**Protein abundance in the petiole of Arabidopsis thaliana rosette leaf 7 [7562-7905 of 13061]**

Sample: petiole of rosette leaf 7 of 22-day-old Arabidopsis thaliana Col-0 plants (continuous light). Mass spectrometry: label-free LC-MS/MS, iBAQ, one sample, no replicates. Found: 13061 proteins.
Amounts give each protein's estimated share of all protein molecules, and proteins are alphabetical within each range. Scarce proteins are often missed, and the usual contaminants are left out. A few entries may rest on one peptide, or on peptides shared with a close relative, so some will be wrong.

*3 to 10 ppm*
* Isovalerate--CoA ligase AAE2 (AAE2)
* ABC transporter I family member 17 (ABCI17)
* AT-hook motif nuclear-localized protein 3 (AHL3)
* AT-hook motif nuclear-localized protein 9 (AHL9)
* PHD finger protein ALFIN-LIKE 2 (AL2)
* Dol-P-Man:Man(7)GlcNAc(2)-PP-Dol alpha-1,6-mannosyltransferase (ALG12)
* ALA-interacting subunit 1 (ALIS1)
* AP-2 complex subunit alpha-1 (ALPHA-ADR)
* Ubiquinol oxidase 1a, mitochondrial (AOX1A)
* AP-1 complex subunit mu-1 (AP1M1)
* ARO1
* Actin-related protein 2/3 complex subunit 4 (ARPC4)
* Protein ABA AND ROS SENSITIVE 1 (ARS1)
* Trihelix transcription factor ASIL2 (ASIL2)
* Zinc finger CCCH domain-containing protein 1 (At1g01350)
* Pentatricopeptide repeat-containing protein At1g01970 (At1g01970)
* Glycoside hydrolase family 19 catalytic domain-containing protein (At1g02360)
* Nucleolar protein 16 (At1g02870)
* AT1G07705
* Cytochrome B561, amino-terminal protein (At1g07970)
* Trimethylguanosine synthase (DUF707) (At1g08040)
* Transmembrane protein, putative (DUF707) (At1g13000)
* Small ribosomal subunit protein uS15c (At1g15810)
* Polynucleotide adenylyltransferase family protein (At1g22660)
* AT1G28530
* Avr9/Cf-9 rapidly elicited protein (At1g32928)
* Translation initiation factor eIF2B subunit delta (At1g48970)
* Uncharacterized protein At1g63310 (At1g63310)
* At1g69520/F10D13_17 (At1g69523)
* AT1G72040
* Threonylcarbamoyladenosine tRNA methylthiotransferase (At1g72090)
* Uncharacterized protein At1g73460 (At1g73460)
* RNA polymerase II subunit A C-terminal domain phosphatase SSU72 (At1g73820)
* AT1G78880
* Uncharacterized protein (At2g15440)
* Gluconokinase (At2g16790)
* 50S ribosomal protein L27 (At2g16930)
* DNA repair protein recA homolog 3, mitochondrial (At2g19490)
* Expressed protein (At2g21440)
* Nucleolar histone methyltransferase-related protein (At2g40020)
* Protein yippee-like (At2g40110)
* Alcohol dehydrogenase transcription factor Myb/SANT-like family protein (At2g44730)
* At2g46000 (At2g46000)
* At2g46230/T3F17.12 (At2g46230)
* ATP-dependent DNA helicase At3g02060, chloroplastic (At3g02060)
* At3g06170 (At3g06170)
* RING/U-box superfamily protein (At3g06330)
* Transducin/WD40 repeat-like superfamily protein (At3g09080)
* UNC93-like protein 3 (At3g09470)
* Uncharacterized protein (At3g09490)
* Lung seven transmembrane receptor family protein (At3g09570)
* AT3G11950
* RNA binding (RRM/RBD/RNP motifs) family protein (At3g12640)
* glucan endo-1,3-beta-D-glucosidase (At3g15800)
* (thale cress) hypothetical protein (At3g17300)
* Zinc finger CCCH domain-containing protein 38 (At3g18640)
* AT3G19900 protein (At3g19900)
* At2g45250 (At3g25120)
* Transmembrane protein (At3g26950)
* Myb domain protein (At3g27340)
* (thale cress) hypothetical protein (At3g29170)
* GTP-binding protein At3g49725, chloroplastic (At3g49725)
* Ataxin-3 homolog (At3g54130)
* Pentatricopeptide repeat-containing protein At3g61520, mitochondrial (At3g61520)
* AT4G00800
* AT4G01090 protein (At4g01090)
* Probable disease resistance protein At4g19060 (At4g19060)
* NADH dehydrogenase [ubiquinone] 1 alpha subcomplex subunit 12 (At4g26965)
* Choline monooxygenase, chloroplastic (At4g29890)
* (thale cress) hypothetical protein (At4g30845)
* At4g38020 (At4g38020)
* Signal transducer, putative (DUF3550/UPF0682) (At4g40050)
* non-specific serine/threonine protein kinase (At5g01950)
* 3-oxoacyl-[acyl-carrier-protein] synthase-like protein (At5g04520)
* HXXXD-type acyl-transferase family protein (At5g07870)
* Transmembrane CLPTM1 family protein (At5g08500)
* AT5G09840
* (thale cress) hypothetical protein (At5g09960)
* Uncharacterized protein At5g10090 (At5g10090)
* Probable LRR receptor-like serine/threonine-protein kinase At5g10290 (At5g10290)
* MraW methylase family protein (At5g10910)
* U3 small nucleolar RNA-associated protein 18 homolog (At5g14050)
* (thale cress) hypothetical protein (At5g14550)
* WPP domain associated protein (At5g14990)
* HXXXD-type acyl-transferase family protein (At5g16410)
* At5g18940 (At5g18940)
* Chaperone DnaJ-domain superfamily protein (At5g22080)
* Leucine-rich repeat (LRR) family protein (At5g22320)
* Probable folate-biopterin transporter 5 (At5g25040)
* Stress induced protein (At5g25240)
* Uncharacterized protein (At5g25590)
* Gb|AAD20160.1 (At5g35110)
* AT5G38600
* Surfeit locus protein 2 (SURF2) (At5g40570)
* Zn-dependent exopeptidases superfamily protein (At5g42320)
* AT5G42760
* Alpha N-terminal protein methyltransferase 1 (At5g44450)
* Putative RING zinc finger (At5g48655)
* Uncharacterized protein At5g50900 (At5g50900)
* 28S ribosomal S34 protein (At5g52370)
* Rab-GAP TBC domain-containing protein (At5g57210)
* Myosin heavy chain-like protein (At5g59210)
* Protein kinase domain-containing protein (At5g63410)
* Mediator-associated protein 2 (At5g64680)
* Chalcone-flavonone isomerase family protein (At5g66230)
* Probable disease resistance protein At5g66910 (At5g66910)
* Cysteine protease ATG4a (ATG4A)
* Chaperone protein dnaJ 16 (ATJ16)
* Beta-glucosidase 8 (BGLU8)
* Protein BLISTER (BLI)
* BTB/POZ and MATH domain-containing protein 2 (BPM2)
* BRCC36B
* Serine/threonine-protein phosphatase BSL3 (BSL3)
* Probable cinnamyl alcohol dehydrogenase 6 (CAD6)
* ESCRT-related protein CHMP1A (CHMP1A)
* Casein kinase II subunit alpha-1 (CKA1)
* Putative chloride channel-like protein CLC-g (CLC-G)
* Zinc finger protein CONSTANS-LIKE 10 (COL10)
* Protein COLD-REGULATED 15A, chloroplastic (COR15A)
* CDPK-related kinase 4 (CRK4)
* Protein COP1 SUPPRESSOR 2 (CSU2)
* Amine oxidase [copper-containing] gamma 1 (CuAOgamma1)
* Carboxylesterase 20 (CXE20)
* Cytochrome P450 71B23 (CYP71B23)
* Cytochrome P450 72A15 (CYP72A15)
* Diacylglycerol kinase 1 (DGK1)
* Protein DEHYDRATION-INDUCED 19 (DI19-1)
* Protein DETOXIFICATION 56 (DTX56)
* Enoyl-CoA delta isomerase 1, peroxisomal (ECI1)
* EMB2759
* Early nodulin-like protein 18 (ENODL18)
* Ubiquitin-like-specific protease ESD4 (ESD4)
* Formin-like protein 7 (FH7)
* Protein farnesyltransferase subunit beta (FTB)
* Galactan beta-1,4-galactosyltransferase GALS1 (GALS1)
* Gibberellic acid methyltransferase 2 (GAMT2)
* Peroxisomal (S)-2-hydroxyacid oxidase GLO4 (GLO4)
* Glycolate oxidase 3 (GLO5)
* Glutathione S-transferase U23 (GSTU23)
* Probable xyloglucan galactosyltransferase GT17 (GT17)
* Histone acetyltransferase GCN5 (HAG1)
* Heptahelical transmembrane protein 3 (HHP3)
* 3-hydroxy-3-methylglutaryl-coenzyme A reductase 1 (HMG1)
* High mobility group B protein 7 (HMGB7)
* Protein HASTY 1 (HST1)
* Transcription factor HY5 (HY5)
* Probable isoprenylcysteine alpha-carbonyl methylesterase ICMEL1 (ICMEL1)
* Interactor of constitutive active ROPs 3 (ICR3)
* IAA-amino acid hydrolase ILR1-like 6 (ILL6)
* IQ domain-containing protein IQM3 (IQM3)
* Protein KINESIN LIGHT CHAIN-RELATED 3 (KLCR3)
* Sphingoid long-chain bases kinase 1 (LCBK1)
* L-type lectin-domain containing receptor kinase S.1 (LECRKS1)
* Putative lipid phosphate phosphatase 3, chloroplastic (LPP3)
* Sm-like protein LSM3A (LSM3A)
* Mitogen-activated protein kinase kinase 3 (MKK3)
* Multiple organellar RNA editing factor 3, mitochondrial (MORF3)
* Mitogen-activated protein kinase 9 (MPK9)
* NDR1/HIN1-like protein 2 (NHL2)
* Nucleolar complex-associated protein 2 (NOC2)
* Nitrate regulatory gene2 protein (NRG2)
* DNA-directed RNA polymerases II, IV and V subunit 6A (NRPB6A)
* Nuclear/nucleolar GTPase 2 (NUG2)
* Nuclear pore complex protein NUP35 (NUP35)
* O-fucosyltransferase 13 (OFUT13)
* O-fucosyltransferase 16 (OFUT16)
* OVARIAN TUMOR DOMAIN-containing deubiquitinating enzyme 11 (OTU11)
* Phosphatidate phosphatase PAH1 (PAH1)
* Peroxisome biogenesis protein 19-1 (PEX19-1)
* Protein PGR (PGR)
* Calmodulin binding protein PICBP (PICBP)
* Probable pectate lyase 13 (PMR6)
* Peter Pan-like protein (PPAN)
* Probable protein phosphatase 2C 73 (PPC6-7)
* Protein PSK SIMULATOR 3 (PSI3)
* U-box domain-containing protein 15 (PUB15)
* Formyltetrahydrofolate deformylase 2, mitochondrial (PURU2)
* Ras-related protein RABA2b (RABA2B)
* Ras-related protein RABH1e (RABH1E)
* Probable cysteine protease RDL4 (RDL4)
* Rho GTPase-activating protein 6 (ROPGAP6)
* Pyruvate, phosphate dikinase regulatory protein 2 (RP2)
* Small ribosomal subunit protein bS16m/bS16c (RPS16-2)
* Phosphoinositide phosphatase SAC5 (SAC5)
* 1,4-alpha-glucan-branching enzyme 3, chloroplastic/amyloplastic (SBE3)
* Phospholipase SGR2 (SGR2)
* DExH-box ATP-dependent RNA helicase DExH11 (SKI2)
* F-box protein SKIP22 (SKIP22)
* Methylsterol monooxygenase 1-1 (SMO1-1)
* SSP5
* Histone-lysine N-methyltransferase, H3 lysine-9 specific SUVH3 (SUVH3)
* Transcription initiation factor TFIID subunit 12b (TAF12B)
* Transcription initiation factor TFIID subunit 5 (TAF5)
* Protein trichome birefringence-like 13 (TBL13)
* Protein trichome birefringence-like 16 (TBL16)
* Protein trichome birefringence-like 25 (TBL25)
* Protein TORMOZ EMBRYO DEFECTIVE (TOZ)
* TPR16
* Phospho-N-acetylmuramoyl-pentapeptide-transferase homolog (TRANS11)
* UDP-glucose 4-epimerase 5 (UGE5)
* Probable ubiquitin-like-specific protease 2B (ULP2B)
* Ureide permease 2 (UPS2)
* UDP-rhamnose/UDP-galactose transporter 2 (URGT2)
* Protein LEO1 homolog (VIP4)
* Vacuolar-sorting receptor 6 (VSR6)
* Protein WVD2-like 2 (WDL2)
* Serine/threonine-protein kinase WNK1 (WNK1)
* Zinc finger CCCH domain-containing protein 48 (ZFWD1)

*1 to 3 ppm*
* ABC transporter B family member 23, mitochondrial (ABCB23)
* ABC transporter C family member 8 (ABCC8)
* ABC transporter G family member 22 (ABCG22)
* ABC transporter I family member 11, chloroplastic (ABCI11)
* Aberrant root formation protein 4 (ALF4)
* Pumilio homolog 5 (APUM5)
* Rac-like GTP-binding protein ARAC4 (ARAC4)
* Shaggy-related protein kinase theta (ASK8)
* ARM repeat superfamily protein (At1g05960)
* BZIP domain-containing protein (At1g06070)
* (thale cress) hypothetical protein (At1g09520)
* (thale cress) hypothetical protein (At1g19000)
* HhH-GPD domain-containing protein (At1g19480)
* At1g24240/F3I6_17 (At1g24240)
* GYF domain-containing protein (At1g24300)
* TMPIT-like protein (At1g33230)
* P-loop containing nucleoside triphosphate hydrolases superfamily protein (At1g50140)
* PLAC8 family protein (At1g63830)
* At1g69980 (At1g69980)
* NADH dehydrogenase [ubiquinone] 1 beta subcomplex subunit 2 (At1g76200)
* (thale cress) hypothetical protein (At1g76440)
* At2g16405 (At2g16405)
* Uncharacterized protein At2g25270 (At2g25270)
* Uncharacterized protein At2g35090 (At2g35090)
* Uncharacterized protein (At2g35736)
* (thale cress) hypothetical protein (At3g01690)
* tRNA (guanine(26)-N(2))-dimethyltransferase 2 (At3g02320)
* Putative metallophosphoesterase At3g03305 (At3g03305)
* (thale cress) hypothetical protein (At3g03610)
* SEC-C motif protein (At3g04950)
* Plant/protein (At3g10020)
* Acyl-coenzyme A thioesterase 13 (At3g16175)
* Uncharacterized protein At3g18230 (At3g18230)
* RNA-binding (RRM/RBD/RNP motifs) family protein (At3g20890)
* Putative protein phosphatase 2C-like protein 44 (At3g23360)
* (thale cress) hypothetical protein (At3g51010)
* SURP and G-patch domain-containing protein 1-like protein (At3g52120)
* At3g55600 (At3g55600)
* (thale cress) hypothetical protein (At3g61210)
* AT3G62200
* Zinc finger (C3HC4-type RING finger) family protein (At3g62970)
* AT4G00420
* Uncharacterized protein At4g08330, chloroplastic (At4g08330)
* Uncharacterized protein (At4g14615)
* Probable protein phosphatase 2C 55 (At4g16580)
* Putative disease resistance protein At4g19050 (At4g19050)
* Uncharacterized protein family (UPF0114) (At4g19390)
* tRNA (guanine(37)-N(1))-methyltransferase 2 (At4g27340)
* Uncharacterized protein At4g28200 (At4g28200)
* non-specific serine/threonine protein kinase (At4g33080)
* Eukaryotic aspartyl protease family protein (At4g33490)
* At4g33690 (At4g33690)
* AT5G04840
* Uncharacterized protein At5g10630 (At5g10630)
* Uncharacterized protein At5g11600 (At5g11600)
* N-alpha-acetyltransferase 60 (At5g16800)
* (thale cress) hypothetical protein (At5g18210)
* Putative RNA polymerase II subunit B1 CTD phosphatase RPAP2 homolog (At5g26760)
* ARM repeat superfamily protein (At5g27970)
* Man1-Src1p-carboxy-terminal domain protein (At5g46560)
* VQ domain-containing protein (At5g46780)
* WD40/YVTN repeat and Bromo-WDR9-I-like domain-containing protein (At5g49430)
* AT5G50650
* AT5G64010
* Probable alpha-mannosidase At5g66150 (At5g66150)
* Probable disease resistance protein At5g66900 (At5g66900)
* ATG8-interacting protein 2 (ATI2)
* ATILP1
* Amino acid transporter AVT3C (AVT3C)
* Beta-1,3-galactosyltransferase 7 (B3GALT7)
* Bet1-like SNARE 1-1 (BET11)
* Calmodulin-binding transcription activator 6 (CAMTA6)
* Protein ECERIFERUM 16 (CER16)
* Coilin (COIL)
* Calcium-dependent protein kinase 7 (CPK7)
* Cytochrome P450 709B3 (CYP709B3)
* Cytochrome P450 71A21 (CYP71A21)
* Steroid 5-alpha-reductase DET2 (DET2)
* Protein DETOXIFICATION 35 (DTX35)
* Protein ECS1 (ECS1)
* Trihelix transcription factor ENAP1 (ENAP1)
* Expansin-A15 (EXPA15)
* Dihydroceramide fatty acyl 2-hydroxylase FAH1 (FAH1)
* F-box/LRR-repeat protein 15 (FBL15)
* Protein FAR-RED ELONGATED HYPOCOTYL 3 (FHY3)
* FIP1[V]-like protein (FIPS5)
* Farnesol kinase, chloroplastic (FOLK)
* Probable galacturonosyltransferase 3 (GAUT3)
* Indole-3-acetic acid-amido synthetase GH3.17 (GH3.17)
* Two-on-two hemoglobin-3 (GLB3)
* GPCR-type G protein 1 (GTG1)
* Protein phosphatase 2C 16 (HAB1)
* E3 ubiquitin-protein ligase HAKAI homolog (HAKAI)
* Katanin p80 WD40 repeat-containing subunit B1 homolog KTN80.3 (KTN80.3)
* ATP-dependent DNA helicase 2 subunit KU80 (KU80)
* Octanoyltransferase LIP2p, chloroplastic (LIP2P)
* RINT1-like protein MAG2 (MAG2)
* Microtubule-associated protein 70-4 (MAP70.4)
* Mediator of RNA polymerase II transcription subunit 23 (MED23)
* Mediator of RNA polymerase II transcription subunit 27 (MED27)
* Myosin-binding protein 1 (MYOB1)
* Protein NETWORKED 1D (NET1D)
* Protein NPGR2 (NPGR2)
* Phototropic-responsive NPH3 family protein NPY5 (NPY5)
* Protein N-terminal glutamine amidohydrolase (NTAQ1)
* Co-chaperone protein p23-2 (P23-2)
* Pectin acetylesterase 10 (PAE10)
* Probable protein S-acyltransferase 23 (PAT23)
* Plasmodesmata-located protein 5 (PDLP5)
* 3-phosphoinositide-dependent protein kinase 2 (PDPK2)
* Pectinesterase 2 (PME2)
* DNA polymerase delta small subunit (POLD2)
* Serine/threonine-protein phosphatase PP-X isozyme 2 (PPX2)
* PRA1 family protein A3 (PRA1A3)
* Abscisic acid receptor PYL5 (PYL5)
* RHOMBOID-like protein 4 (RBL4)
* Protein RER1C (RER1C)
* Receptor-like protein 44 (RLP44)
* Replication protein A 14 kDa subunit B (RPA3B)
* Large ribosomal subunit protein uL16y (RPL10B)
* Large ribosomal subunit protein eL22y (RPL22C)
* Small ribosomal subunit biogenesis GTPase RsgA 1, mitochondrial (rsgA)
* RSH1
* Serine carboxypeptidase-like 13 (SCPL13)
* Inactive squalene synthase 2 (SQS2)
* SRPK4
* SWI/SNF complex subunit SWI3A (SWI3A)
* Transcription initiation factor TFIID subunit 4b (TAF4B)
* Protein trichome birefringence-like 41 (TBL41)
* Protein trichome birefringence-like 9 (TBL9)
* Thymidine kinase b (TK1B)
* Serine/threonine-protein phosphatase PP1 isozyme 6 (TOPP6)
* Ubiquitin carboxyl-terminal hydrolase 8 (UBP8)
* UDP-galactose transporter 1 (UDP-GALT1)
* UDP-glycosyltransferase 72D1 (UGT72D1)
* E3 ubiquitin-protein ligase UPL6 (UPL6)